== TG 53:5 ==

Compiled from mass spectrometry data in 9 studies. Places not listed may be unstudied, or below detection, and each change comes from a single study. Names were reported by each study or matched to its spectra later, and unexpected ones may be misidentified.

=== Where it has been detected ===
- blood plasma (Homo sapiens): 2 studies
- whole body (Anopheles coluzzii with Plasmodium falciparum): 1 study
- adult (Caenorhabditis elegans): 1 study
- peripheral blood mononuclear cells (Homo sapiens): 1 study
- Huh7 cells (Homo sapiens): 1 study
- heart left ventricle (Homo sapiens): 1 study
- breast milk (Homo sapiens): 1 study
- monocyte-derived macrophages (Homo sapiens with Mycobacterium tuberculosis): 1 study